Title: Metabolites annotated by positive-mode LC-MS in plasma of adolescent male endurance athletes (Homo sapiens)

Plasma from adolescent male endurance athletes native to moderate altitude (about 2600 m) or to low altitude (about 1000 m) was extracted with cold methanol–ethanol. The extracts were analysed by reverse-phase liquid chromatography with high-resolution mass spectrometry in positive ionization mode, which detects lipids such as lysophosphatidylcholines and acylcarnitines well. The list pools both groups and records which compounds were named, not their amounts.

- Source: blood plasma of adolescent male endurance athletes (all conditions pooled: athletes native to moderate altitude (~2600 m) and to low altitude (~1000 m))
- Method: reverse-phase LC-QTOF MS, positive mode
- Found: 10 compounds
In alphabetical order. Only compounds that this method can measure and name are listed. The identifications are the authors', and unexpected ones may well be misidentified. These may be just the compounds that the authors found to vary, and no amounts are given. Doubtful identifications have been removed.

- CAR 18:1
- CAR 18:2
- LPC 14:0
- LPC 15:0
- LPC 16:1
- LPC 17:0
- LPC 18:2
- LPC 20:4
- LPC 22:6
- S1P

Most names are lysophosphatidylcholines, with saturated, monounsaturated and polyunsaturated chains, including arachidonoyl (20:4) and docosahexaenoyl (22:6) species. The long-chain acylcarnitines CAR 18:1 and CAR 18:2 carry fatty acids into mitochondria for oxidation. Sphingosine 1-phosphate is a signalling lipid carried in blood.